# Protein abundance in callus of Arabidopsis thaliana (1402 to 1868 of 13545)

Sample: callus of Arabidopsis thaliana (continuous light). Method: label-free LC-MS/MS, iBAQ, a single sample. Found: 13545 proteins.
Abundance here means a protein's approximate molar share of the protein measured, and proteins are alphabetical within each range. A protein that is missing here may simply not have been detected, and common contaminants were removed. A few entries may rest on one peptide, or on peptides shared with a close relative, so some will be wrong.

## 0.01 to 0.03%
4-coumarate--CoA ligase 1 (4CL1); 4-coumarate--CoA ligase-like 7 (4CLL7); ABC transporter F family member 3 (ABCF3); ABC transporter F family member 4 (ABCF4); ABC transporter G family member 36 (ABCG36); Acyl-CoA-binding domain-containing protein 4 (ACBP4); Acetyl-coenzyme A carboxylase carboxyl transferase subunit beta, chloroplastic (accD); Acyl carrier protein 3, chloroplastic (ACP3); Mitochondrial adenine nucleotide transporter ADNT1 (ADNT1); Acetolactate synthase small subunit 1, chloroplastic (AHASS1); Acetolactate synthase small subunit 2, chloroplastic (AHASS2); AT-hook motif nuclear-localized protein 13 (AHL13).
Actin-interacting protein 1-2 (AIP1-2); Bifunctional aspartokinase/homoserine dehydrogenase 1, chloroplastic (AKHSDH1); Bifunctional aspartokinase/homoserine dehydrogenase 2, chloroplastic (AKHSDH2); Aldo-keto reductase family 4 member C10 (AKR4C10); Alanine aminotransferase 2, mitochondrial (ALAAT2); AP-2 complex subunit alpha-2 (ALPHAC-AD); THO complex subunit 4C (ALY3); ATP sulfurylase 1, chloroplastic (APS1); L-ascorbate peroxidase 3 (APX3); Rac-like GTP-binding protein ARAC5 (ARAC5); Acireductone dioxygenase 2 (ARD2); ADP-ribosylation factor 3 (ARF3).
Asparagine synthetase [glutamine-hydrolyzing] 3 (ASN3); Glycoside hydrolase family 19 catalytic domain-containing protein (At1g02360); At1g04040/F21M11_2 (At1g04040); UspA domain-containing protein (At1g11360); Flavin-containing monooxygenase FMO GS-OX-like 2 (At1g12200); transaldolase (At1g12230); Defensin-like protein 268 (At1g13605); Nodulin-related protein 2 (At1g13930); Probable splicing factor 3A subunit 1 (At1g14650); Uncharacterized protein At1g15270 (At1g15270); Thaumatin-like protein (At1g18250); AT1G20225.
At1g21440 (At1g21440); Alcohol dehydrogenase-like 2 (At1g22440); Protein groES (At1g23100); (thale cress) hypothetical protein (At1g23440); AT1G25211; Probable methyltransferase PMT2 (At1g26850); Berberine bridge enzyme-like 11 (At1g30730); Monolignol oxidoreductase AtBBE-like 13 (At1g30760); Nascent polypeptide-associated complex subunit alpha-like protein 5 (At1g33040); Signal peptidase complex catalytic subunit SEC11 (At1g52600); WAS/WASL-interacting family protein (At1g55160); ER membrane protein complex subunit 10 (At1g65270).
NAD(P)-binding Rossmann-fold superfamily protein (At1g66800); (thale cress) hypothetical protein (At1g68300); Anthranilate phosphoribosyltransferase (At1g70570); Pathogenesis-related thaumatin superfamily protein (At1g73620); Probable phosphoribosylformylglycinamidine synthase, chloroplastic/mitochondrial (At1g74260); Uncharacterized protein At1g76010 (At1g76010); (thale cress) hypothetical protein (At1g78150); NADH dehydrogenase [ubiquinone] iron-sulfur protein 8-A, mitochondrial (At1g79010); Peroxynitrite isomerase Rv2717c (At1g79260); NADH dehydrogenase [ubiquinone] 1 beta subcomplex subunit 7 (At2g02050); NAD(P)-binding Rossmann-fold superfamily protein (At2g02400); At2g16940 (At2g16940).
Transmembrane protein (At2g18690); Riboflavin synthase (At2g20690); Coatomer subunit alpha-2 (At2g21390); AT2G30000; At2g31490 (At2g31490); At2g32600/T26B15.16 (At2g32600); (thale cress) hypothetical protein (At2g35790); Alpha/beta-Hydrolases superfamily protein (At2g36290); Arginine biosynthesis bifunctional protein ArgJ, chloroplastic (At2g37500); Signal peptidase complex subunit 2 (At2g39960); Eukaryotic translation initiation factor 2 subunit alpha homolog (At2g40290); Uncharacterized protein At2g42710 (At2g42710).
At2g46540/F11C10.23 (At2g46540); Probable inactive receptor kinase At3g02880 (At3g02880); NADPH-dependent aldehyde reductase-like protein, chloroplastic (At3g03980); NADH dehydrogenase [ubiquinone] 1 alpha subcomplex subunit 6 (At3g12260); Glucan endo-1,3-beta-glucosidase 4 (At3g13560); Dipeptide epimerase (At3g18270); (thale cress) hypothetical protein (At3g18580); Uncharacterized protein At3g19990 (At3g19990); Probable histone H2A.2 (At3g20670); DUF7081 domain-containing protein (At3g22520); Uncharacterized protein At3g23325 (At3g23325); AT3G23570.
Ribosome production factor 2 homolog (At3g23620); AT3G24200; Cytochrome b561 and DOMON domain-containing protein At3g25290 (At3g25290); Alpha-mannosidase At3g26720 (At3g26720); AAA-ATPase At3g28580 (At3g28580); Alpha/beta-Hydrolases superfamily protein (At3g48410); Clathrin light chain 3 (At3g51890); Enoyl reductase (ER) domain-containing protein (At3g56460); Cystathionine beta-lyase, chloroplastic (At3g57050); Glycoside hydrolase family 19 catalytic domain-containing protein (At4g01700); Uncharacterized protein At4g02860 (At4g02860); Coatomer subunit zeta-3 (At4g08520).
At4g09890 (At4g09890); AT4G12290; At4g15770 (At4g15770); Membrane lipoprotein (At4g17085); AT4G17720; Uncharacterized protein At4g19880 (At4g19880); Spliceosome associated protein-like (At4g21660); SWIB complex BAF60b domain-containing protein (At4g22360); Ribosomal protein L25/Gln-tRNA synthetase, anti-codon-binding domain-containing protein (At4g23620); Copia-like retroelement pol polyprotein (At4g26210); Aspartate--tRNA ligase 1, cytoplasmic (At4g26870); Dihydrolipoyllysine-residue succinyltransferase component of 2-oxoglutarate dehydrogenase complex 2, mitochondrial (At4g26910).
Probable 3-hydroxyisobutyrate dehydrogenase-like 1, mitochondrial (At4g29120); AT4G32605 protein (At4g32605); Probable carbohydrate esterase At4g34215 (At4g34215); Glucan endo-1,3-beta-glucosidase 7 (At4g34480); Acetamidase/Formamidase family protein (At4g37550); (thale cress) hypothetical protein (At5g04830); AT5G05520; Isoaspartyl peptidase/L-asparaginase 1 (At5g08100); Uncharacterized protein At5g11240 (At5g11240); Translation machinery-associated protein 22 (At5g11900); Auxin-responsive GH3 family protein (At5g13360); AT5G16550.
phosphoglucomutase (alpha-D-glucose-1,6-bisphosphate-dependent) (At5g17530); Anamorsin homolog (At5g18400); Alpha/beta-Hydrolases superfamily protein (At5g20060); AT5G25757; (thale cress) hypothetical protein (At5g27760); AT5G40490; Uncharacterized protein At5g43580 (At5g43580); DUF3700 domain-containing protein (At5g43830); (thale cress) hypothetical protein (At5g44720); (thale cress) hypothetical protein (At5g44730); Uncharacterized protein At5g46070 (At5g46070); HAD-superfamily hydrolase, subfamily IG, 5'-nucleotidase (At5g48960).
Pyridine nucleotide-disulfide oxidoreductase domain-containing protein 2 (At5g49555); Probable protein phosphatase 2C 76 (At5g53140); Transmembrane protein (At5g53650); Probable bifunctional methylthioribulose-1-phosphate dehydratase/enolase-phosphatase E1 (At5g53850); Trafficking protein particle complex subunit (At5g54750); AT5G54760; (thale cress) hypothetical protein (At5g55530); NAD-dependent epimerase/dehydratase domain-containing protein (At5g58490); glucose-6-phosphate 1-epimerase (At5g66530); Succinate dehydrogenase assembly factor 4, mitochondrial (At5g67490); Embryo-specific protein ATS3B (ATS3B); NEDD8-activating enzyme E1 regulatory subunit AXR1 (AXR1).
Branched-chain-amino-acid aminotransferase 3, chloroplastic (BCAT3); Beta-glucosidase 15 (BGLU15); Probable inactive beta-glucosidase 25 (BGLU25); Beta-glucosidase 46 (BGLU46); Heat shock 70 kDa protein BIP1 (BIP1); Cullin-associated NEDD8-dissociated protein 1 (CAND1); Cyclase-associated protein 1 (CAP1); Protein C2-DOMAIN ABA-RELATED 1 (CAR1); Cytochrome b5 isoform A (CB5-A); Copper transport protein CCH (CCH); Cinnamoyl-CoA reductase 1 (CCR1); T-complex protein 1 subunit zeta 1 (CCT6A).
Endoglucanase 9 (CEL3); Pre-mRNA cleavage factor Im 25 kDa subunit 2 (CFIS2); Cystathionine gamma-synthase 1, chloroplastic (CGS1); Protein CIA1 (CIA1); Alkaline/neutral invertase CINV1 (CINV1); ATP-dependent Clp protease proteolytic subunit 4, chloroplastic (CLPP4); Calcium-dependent protein kinase 5 (CPK5); 10 kDa chaperonin 2, chloroplastic (CPN10-2); Protein CROWDED NUCLEI 1 (CRWN1); Cellulose synthase-like protein E1 (CSLE1); COP9 signalosome complex subunit 3 (CSN3); Citrate synthase 3, peroxisomal (CSY3).
Fructose-1,6-bisphosphatase, cytosolic (CYFBP); Peptidyl-prolyl cis-trans isomerase CYP18-1 (CYP18-1); Sterol 14-demethylase (CYP51G1); Cytochrome P450 98A3 (CYP98A3); Bifunctional L-3-cyanoalanine synthase/cysteine synthase D2 (CYSD2); 4-hydroxy-tetrahydrodipicolinate reductase 1, chloroplastic (DAPB1); Bifunctional D-cysteine desulfhydrase/1-aminocyclopropane-1-carboxylate deaminase, mitochondrial (DCD); DEK domain-containing chromatin-associated protein 1 (DEK1); DEK domain-containing chromatin-associated protein 2 (DEK2); Protein DUF642 L-GALACTONO-1,4-LACTONE-RESPONSIVE GENE 2 (DGR2); Phospho-2-dehydro-3-deoxyheptonate aldolase 2, chloroplastic (DHS2); Developmentally-regulated G-protein 1 (DRG1).
Phragmoplastin DRP1E (DRP1E); Dynamin-related protein 3B (DRP3B); Ubiquitin domain-containing protein DSK2a (DSK2A); Mannosylglycoprotein endo-beta-mannosidase (EBM); Calcium-transporting ATPase 1, endoplasmic reticulum-type (ECA1); Enoyl-CoA hydratase 2, peroxisomal (ECH2); Enoyl-CoA delta isomerase 3 (ECI3); Very-long-chain enoyl-CoA reductase (ECR); YTH domain-containing protein ECT2 (ECT2); Protein EDS1 (EDS1); Eukaryotic translation initiation factor isoform 4G-1 (EIF(ISO)4G1); Eukaryotic translation initiation factor 4E-1 (EIF4E1).
Eukaryotic translation initiation factor 5A-3 (ELF5A-3); EMB1241; Dihydrolipoyllysine-residue acetyltransferase component 5 of pyruvate dehydrogenase complex, chloroplastic (EMB3003); Cytosolic enolase 3 (ENO3); Early nodulin-like protein 13 (ENODL13); Protein EARLY-RESPONSIVE TO DEHYDRATION 7, chloroplastic (ERD7); DnaJ protein ERDJ3B (ERDJ3B); Protein EXORDIUM-like 1 (EXL1); Fatty acid amide hydrolase (FAAH); Fructose-bisphosphate aldolase 4, cytosolic (FBA4); rRNA 2'-O-methyltransferase fibrillarin 2 (FIB2); GEM-like protein 1 (FIP1).
Mitochondrial fission 1 protein A (FIS1A); Peptidyl-prolyl cis-trans isomerase FKBP15-2 (FKBP15-2); Leucine-rich repeat protein FLOR 1 (FLR1); Ferredoxin-thioredoxin reductase catalytic chain, chloroplastic (FTRC); Alpha-L-fucosidase 2 (FUC95A); Glucose-6-phosphate 1-dehydrogenase 2, chloroplastic (G6PD2); Galactokinase (GAL1); Glyceraldehyde-3-phosphate dehydrogenase GAPC2, cytosolic (GAPC2); Nuclear pore complex protein GP210 (GB210); Probable glutamyl endopeptidase, chloroplastic (GEP); GDP-L-fucose synthase 1 (GER1); Putative GDP-L-fucose synthase 2 (GER2).
ATPase GET3A (GET3A); Glycine dehydrogenase (decarboxylating) 1, mitochondrial (GLDP1); Glutamine synthetase, chloroplastic/mitochondrial (GLN2); Germin-like protein subfamily 1 member 20 (GLP5A); Probable hydroxyacylglutathione hydrolase 2, chloroplastic (GLX2-4); Persulfide dioxygenase ETHE1 homolog, mitochondrial (GLY3); 14-3-3-like protein GF14 mu (GRF9); Monothiol glutaredoxin-S12, chloroplastic (GRXS12); Monothiol glutaredoxin-S15, mitochondrial (GRXS15); Guanosine deaminase (GSDA); Glutathione S-transferase U1 (GSTU1); Histone deacetylase 15 (HDA15).
Hevein-like preproprotein (HEL); Beta-hexosaminidase 1 (HEXO1); Beta-hexosaminidase 3 (HEXO3); Homogentisate 1,2-dioxygenase (HGO); Hypersensitive-induced response protein 1 (HIR1); HMG-Y-related protein A (HMGA); High mobility group B protein 5 (HMGB5); Chloroplastic import inner membrane translocase subunit HP30-2 (HP30-2); Heat shock 70 kDa protein 17 (HSP70-17); Heat shock 70 kDa protein 4 (HSP70-4); Protein HEAT STRESS TOLERANT DWD 1 (HTD1); Probable acyl-CoA dehydrogenase IBR3 (IBR3).
Indole-3-glycerol phosphate synthase, chloroplastic (IGPS); IAA-amino acid hydrolase ILR1-like 4 (ILL4); 3-isopropylmalate dehydrogenase 3, chloroplastic (IMDH3); Inositol-tetrakisphosphate 1-kinase 1 (ITPK1); 3-oxoacyl-[acyl-carrier-protein] synthase II, chloroplastic (KAS2); Kunitz trypsin inhibitor 5 (KTI5); La protein 1 (LA1); Long chain acyl-CoA synthetase 6, peroxisomal (LACS6); Long chain acyl-CoA synthetase 7, peroxisomal (LACS7); Long chain acyl-CoA synthetase 8 (LACS8); Heterogeneous nuclear ribonucleoprotein Q (LIF2); Cytokinin riboside 5'-monophosphate phosphoribohydrolase LOG8 (LOG8).
Non-specific lipid transfer protein GPI-anchored 11 (LTPG11); Methylcrotonoyl-CoA carboxylase beta chain, mitochondrial (MCCB); Elongation factor G-2, mitochondrial (MEFG2); Mitogen-activated protein kinase kinase 2 (MKK2); Methionine S-methyltransferase (MMT1); Mitochondrial pyruvate carrier 1 (MPC1); Mitogen-activated protein kinase 4 (MPK4); Mitogen-activated protein kinase 6 (MPK6); MA3 DOMAIN-CONTAINING TRANSLATION REGULATORY FACTOR 1 (MRF1); Peptide methionine sulfoxide reductase A2 (MRSA2); Methylenetetrahydrofolate reductase (NADH) 2 (MTHFR2); Nucleosome assembly protein 1;3 (NAP1;3).
Sodium/calcium exchanger NCL (NCL); NADH-ubiquinone oxidoreductase chain 1 (ND1); External alternative NAD(P)H-ubiquinone oxidoreductase B4, mitochondrial (NDB4); Nitrate reductase [NADH] 2 (NIA2); NifU-like protein 4, mitochondrial (NIFU4); Ferredoxin--nitrite reductase, chloroplastic (NIR1); Deaminated glutathione amidase, chloroplastic/cytosolic (NLP2); 25S rRNA (cytosine-C(5))-methyltransferase NOP2A (NOP2A); Protein NRT1/ PTR FAMILY 8.3 (NPF8.3); DNA-directed RNA polymerases II, IV and V subunit 11 (NRPB11); DNA-directed RNA polymerase II subunit 2 (NRPB2); Nudix hydrolase 1 (NUDT1).
Nudix hydrolase 7 (NUDT7); Nuclear pore complex protein NUP155 (NUP155); Nuclear pore complex protein NUP98A (NUP98A); Oxysterol-binding protein-related protein 3C (ORP3C); Hyperosmolality-gated Ca2+ permeable channel 3.1 (OSCA3.1); 5-oxoprolinase 1 (OXP1); Probable prolyl 4-hydroxylase 4 (P4H4); Prolyl 4-hydroxylase 5 (P4H5); Proteasome subunit alpha type-1-B (PAF2); Phenylalanine ammonia-lyase 2 (PAL2); Bifunctional purple acid phosphatase 26 (PAP26); Probable inactive purple acid phosphatase 29 (PAP29).
Probable plastid-lipid-associated protein 3, chloroplastic (PAP3); Serine/threonine-protein phosphatase 5 (PAPP5); Phenylcoumaran benzylic ether reductase 1 (PCBER1); Glutathione gamma-glutamylcysteinyltransferase 1 (PCS1); PLASMODESMATA CALLOSE-BINDING PROTEIN 1 (PDCB1); Protein disulfide isomerase-like 1-3 (PDIL1-3); Protein disulfide isomerase-like 1-6 (PDIL1-6); Protein disulfide-isomerase 5-2 (PDIL5-2); Sister chromatid cohesion protein PDS5 homolog A (PDS5A); Sister chromatid cohesion protein PDS5 homolog C (PDS5C); Peroxidase 16 (PER16); Probable peroxidase 26 (PER26).
Peroxidase 54 (PER54); Prefoldin subunit 2 (PFD2); Pyrophosphate--fructose 6-phosphate 1-phosphotransferase subunit alpha 2 (PFP-ALPHA2); 6-phosphogluconate dehydrogenase, decarboxylating 1, chloroplastic (PGD1); Phosphoinositide phospholipase C 2 (PLC2); Pectinesterase inhibitor 9 (PMEI9); Protein arginine N-methyltransferase 1.5 (PMRT15); Serine/threonine-protein phosphatase 2A 65 kDa regulatory subunit A alpha isoform (PP2AA1); Soluble inorganic pyrophosphatase 6, chloroplastic (PPA6); PRA1 family protein B1 (PRA1B1); Presequence protease 1, chloroplastic/mitochondrial (PREP1); Probable histone-arginine methyltransferase 1.3 (PRMT13).
Glucosidase 2 subunit beta (PSL4); Phosphoribosylamine--glycine ligase, chloroplastic (PUR2); Plant UBX domain-containing protein 5 (PUX5); Vesicle-associated protein 1-1 (PVA11); Dihydropyrimidinase (PYD2); Aspartate carbamoyltransferase, chloroplastic (PYRB); Quinolinate synthase, chloroplastic (QS); Small ribosomal subunit protein RACK1y (RACK1B); Ran-binding protein 1 homolog b (RANBP1B); Polyadenylate-binding protein RBP47B' (RBP47B'); Probable cysteine protease RD21C (RD21C); Protein RETICULATA-RELATED 2, chloroplastic (RER2).
Protein RETICULATA-RELATED 3, chloroplastic (RER3); DEAD-box ATP-dependent RNA helicase 21 (RH21); DEAD-box ATP-dependent RNA helicase 8 (RH8); Trifunctional UDP-glucose 4,6-dehydratase/UDP-4-keto-6-deoxy-D-glucose 3,5-epimerase/UDP-4-keto-L-rhamnose-reductase RHM2 (RHM2); Replication protein A 32 kDa subunit A (RPA2A); Large ribosomal subunit protein uL22z (RPL17A); Large ribosomal subunit protein eL19z (RPL19B); Probable ribosome biogenesis protein RLP24 (RPL24C); Large ribosomal subunit protein uL6x (RPL9D); 26S proteasome non-ATPase regulatory subunit 13 homolog B (RPN9B); Large ribosomal subunit protein uL10x (RPP0C); Small ribosomal subunit protein uS19m (RPS19).
Small ribosomal subunit protein eS21z (RPS21B); Small ribosomal subunit protein uS9m (RPS9M); 26S proteasome regulatory subunit 6A homolog A (RPT5A); SAE1B-2; 3'(2'),5'-bisphosphate nucleotidase 1 (SAL1); Subtilisin-like protease SBT1.4 (SBT1.4); Subtilisin-like protease SBT1.6 (SBT1.6); Serine/arginine-rich SC35-like splicing factor SCL30A (SCL30A); Serine carboxypeptidase-like 35 (SCPL35); Short-chain dehydrogenase reductase 3b (SDR3b); Protein transport protein SEC13 homolog A (SEC13A); Protein transport protein SEC24 A (SEC24A).
Protein transport protein SEC31 homolog B (SEC31B); Aquaporin SIP1-1 (SIP1-1); Protein SUPPRESSOR OF K(+) TRANSPORT GROWTH DEFECT 1 (SKD1); sks4; SMB; Small nuclear ribonucleoprotein SmD3a (SMD3A); Sulfite oxidase (SOX); Probable sucrose-phosphatase 2 (SPP2); Serine/arginine-rich splicing factor SR34A (SR34A); Protein STRICTOSIDINE SYNTHASE-LIKE 9 (SSL9); SEC12-like protein 2 (STL2P); Sugar transport protein 13 (STP13).
Thiosulfate sulfurtransferase 16, chloroplastic (STR16); Rhodanese-like domain-containing protein 17 (STR17); Thiosulfate/3-mercaptopyruvate sulfurtransferase 2 (STR2); Tetraspanin-8 (TET8); Mitochondrial import inner membrane translocase subunit TIM10 (TIM10); Mitochondrial import inner membrane translocase subunit TIM17-2 (TIM17-2); Mitochondrial import inner membrane translocase subunit TIM23-2 (TIM23-2); Thiamine pyrophosphokinase 1 (TPK1); Probable alpha,alpha-trehalose-phosphate synthase [UDP-forming] 7 (TPS7); Splicing factor U2af small subunit A (U2AF35A); Splicing factor U2af large subunit B (U2AF65B); Ubiquitin-activating enzyme E1 2 (UBA2).
UBP1-associated protein 2A (UBA2A); Oligouridylate-binding protein 1B (UBP1B); Ubiquitin-conjugating enzyme E2 variant 1D (UEV1D); UDP-glucose 4-epimerase 4 (UGE4); UDP-glycosyltransferase 71C3 (UGT71C3); UDP-glycosyltransferase 91C1 (UGT91C1); UMP-CMP kinase 3 (UMK3); UDP-glucuronic acid decarboxylase 2 (UXS2); Enhancer of mRNA-decapping protein 4 (VCS); V-type proton ATPase subunit D (VHA-D); Vacuolar protein sorting-associated protein 26B (VPS26B); Single-stranded DNA-binding protein WHY2, mitochondrial (WHY2).
Single-stranded DNA-binding protein WHY3, chloroplastic (WHY3); Protein EXPORTIN 1A (XPO1); Xyloglucan endotransglucosylase/hydrolase protein 19 (XTH19).

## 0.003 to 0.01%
ADP,ATP carrier protein 3, mitochondrial (AAC3); Calcium-transporting ATPase 8, plasma membrane-type (ACA8); Acyl-CoA-binding domain-containing protein 6 (ACBP6); Protein argonaute 3 (AGO3); AT-hook motif nuclear-localized protein 1 (AHL1); AT-hook motif nuclear-localized protein 15 (AHL15); PHD finger protein ALFIN-LIKE 4 (AL4); Sks8 (At1g21850); Inhibitor I9 domain-containing protein (At1g71950); (thale cress) hypothetical protein (At1g79390); Glucan endo-1,3-beta-glucosidase 3 (At2g01630); Iron-sulfur assembly protein IscA-like 1, mitochondrial (At2g16710); Splicing factor 3B subunit 4 (At2g18510); At2g32240/F22D22.1 (At2g32240); AT3G11070; Enoyl-[acyl-carrier-protein] reductase, mitochondrial (At3g45770); Nodulin / glutamate-ammonia ligase-like protein (At3g53180); AT3G54150; TRAF-like family protein (At4g09770); RNA-binding (RRM/RBD/RNP motifs) family protein (At4g13860).
Small ribosomal subunit protein mS47 (At4g31810); (thale cress) hypothetical protein (At5g04600); Succinate--CoA ligase [ADP-forming] subunit alpha-2, mitochondrial (At5g23250); Signal peptidase complex subunit 3B (At5g27430); Chloride conductance regulatory protein ICln (At5g62290); AT5g66420/K1F13_7 (At5g66420); Acetyl-coenzyme A carboxylase carboxyl transferase subunit alpha, chloroplastic (CAC3); Probable cinnamyl alcohol dehydrogenase 9 (CAD9); Ubiquinone biosynthesis O-methyltransferase, mitochondrial (COQ3); Cytochrome c oxidase subunit 5b-2, mitochondrial (COX5B-2); Chaperonin 60 subunit beta 3, chloroplastic (CPN60B3); Peptidyl-prolyl cis-trans isomerase CYP71 (CYP71); Cysteine proteinase inhibitor 1 (CYS1); Phragmoplastin DRP1C (DRP1C); Chromatin remodeling protein EBS (EBS); Elongation factor Ts, mitochondrial (EFTS); emb1129; DnaJ protein ERDJ2A (ERDJ2A); Electron transfer flavoprotein subunit beta, mitochondrial (ETFB); ATP-dependent zinc metalloprotease FTSH 3, mitochondrial (FTSH3).
Glutamate--glyoxylate aminotransferase 1 (GGAT1); 14-3-3-like protein G-BOX factor 14 kappa (GRF8); Glutamate-1-semialdehyde 2,1-aminomutase 2, chloroplastic (GSA2); Probable 2-oxoacid dependent dioxygenase (GSL-OH); Glutathione S-transferase F7 (GSTF7); High mobility group B protein 4 (HMGB4); Inositol polyphosphate multikinase beta (IPK2b); 2-isopropylmalate synthase 2, chloroplastic (IPMS2); Ent-kaurene oxidase, chloroplastic (KO); Methylcrotonoyl-CoA carboxylase subunit alpha, mitochondrial (MCCA); MICOS complex subunit MIC10 (MIC10); Monooxygenase 2 (MO2); Peptide methionine sulfoxide reductase A4, chloroplastic (MSR4); Nuclear transport factor 2 (NTF2); Organellar oligopeptidase A, chloroplastic/mitochondrial (OOP); Prolyl 4-hydroxylase 2 (P4H2); Pectin acetylesterase 3 (PAE3); Pyridoxal 5'-phosphate synthase-like subunit PDX1.2 (PDX12); Ethanolamine-phosphate cytidylyltransferase (PECT1); Transcription factor Pur-alpha 1 (PURA1).
Ras-related protein RABA4a (RABA4A); Probable ubiquitin receptor RAD23a (RAD23A); Reticulon-like protein B4 (RTNLB4); Glycerol-3-phosphate dehydrogenase SDP6, mitochondrial (SDP6); Protein transport protein SEC23 F (SEC23F); SKP1-like protein 1A (SKP1A); SKP1-like protein 1B (SKP1B); Serine/arginine-rich splicing factor SR45 (SR45); SufE-like protein 1, chloroplastic/mitochondrial (SUFE1); Serine/threonine-protein phosphatase PP1 isozyme 1 (TOPP1); Transportin-1 (TRN1); Thioredoxin H4 (TRX4); Tubulin alpha-1 chain (TUBA1); Tubulin gamma-1 chain (TUBG1); UDP-glycosyltransferase 71C5 (UGT71C5); UDP-glycosyltransferase 75D1 (UGT75D1); V-type proton ATPase subunit B2 (VHA-B2); Inositol-phosphate phosphatase (VTC4); Single-stranded DNA-binding protein WHY1, chloroplastic (WHY1); U3 snoRNP-associated protein-like YAO (YAO).